Metabolites in Sphingomonas paucimobilis-conditioned LB broth versus fresh LB (reversed-phase LC-MS, negative ion mode)

LB broth was either left uninoculated or used to grow Sphingomonas paucimobilis, a bacterium detected within non-small cell lung tumours, where, contrary to the usual view of tumour bacteria as promoting spread, a metabolite associated with it suppressed lymph node metastasis. The cell-free supernatants were then profiled to see which compounds the bacterium consumes from the medium or releases into it. Because LB consists of tryptone and yeast extract, it starts out rich in peptides, amino acids, nucleotides and yeast sugars such as trehalose.

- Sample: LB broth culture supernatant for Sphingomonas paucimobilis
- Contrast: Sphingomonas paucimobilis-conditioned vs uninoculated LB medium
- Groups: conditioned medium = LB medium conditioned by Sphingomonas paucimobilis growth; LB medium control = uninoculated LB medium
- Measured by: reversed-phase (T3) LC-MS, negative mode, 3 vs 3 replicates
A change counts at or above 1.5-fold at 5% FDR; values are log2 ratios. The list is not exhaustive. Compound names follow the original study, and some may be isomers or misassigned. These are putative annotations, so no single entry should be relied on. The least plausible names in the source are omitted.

Of 95 compounds tested, 21 were higher and 31 lower in “conditioned medium” than in “LB medium control”.

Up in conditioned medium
name	log2_ratio	consistent_replicates
Phenylpyruvic acid	+5.8	3/3
Shikimic acid	+3.2	3/3
Glu-Leu	+2.2	3/3
Glu-Tyr	+2.1	3/3
Isobutyric acid	+1.7	3/3
Nicotinic acid	+1.7	3/3
S-Adenosylhomocysteine	+1.7	3/3
Glycerol 2-phosphate	+1.7	3/3
Pro-Hyp	+1.6	3/3
Asp-Glu	+1.4	3/3
FA 18:1	+1.4	3/3
Glucosamine 6-phosphate	+1.3	3/3
2-Isopropylmalic acid	+1.2	3/3
Pantetheine	+1.1	3/3
Pantothenic acid	+0.9	3/3
Glutaric acid	+0.8	3/3
Asn-Glu	+0.8	3/3
Phenylacetic acid	+0.8	3/3
Trp-Gly	+0.7	3/3
Glu-Thr	+0.6	3/3
2-Oxoadipic acid	+0.6	3/3

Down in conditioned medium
molecule	log2_ratio	consistent_replicates
dGMP	-7.2	3/3
dAMP	-5.5	3/3
Guanosine	-5.4	3/3
Gln-Gln	-5.0	3/3
Gly-Leu	-4.8	3/3
Xanthosine 5'-monophosphate	-4.6	3/3
Tyr-Ile	-4.3	3/3
Trehalose	-4.1	3/3
Gly-Val	-3.7	3/3
Tyr-Val	-3.4	3/3
Ile-Val	-3.2	3/3
Glutathione	-2.5	3/3
Trp-Asn	-2.4	3/3
Ile-Gly	-2.4	3/3
Arg-Gly	-2.0	3/3
Val-Lys	-2.0	3/3
Asn-Gln	-1.9	3/3
Trp-Phe	-1.8	3/3
3-Hydroxydecanoic acid	-1.7	3/3
Ala-Asn	-1.6	3/3
Propionic acid	-1.6	3/3
Ala-Ala	-1.4	3/3
Asn-Ile	-1.4	3/3
Aspartic acid	-1.3	3/3
GDP	-1.2	3/3
Sedoheptulose 7-phosphate	-1.0	3/3
Arginine	-0.9	3/3
His-Thr	-0.7	3/3
6-Phosphogluconic acid	-0.6	3/3

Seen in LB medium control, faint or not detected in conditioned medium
compound	replicates_detected
GMP	3/3
His-Leu	3/3

Deoxynucleotides and purine compounds (dGMP, dAMP, guanosine, XMP, GMP) fall steeply, as does trehalose, which comes from the yeast extract, and many dipeptides are also depleted. Phenylpyruvic acid, the transamination product of phenylalanine, rises about 56-fold, and shikimic acid is also higher. Identifications are untargeted library matches and should be read as tentative.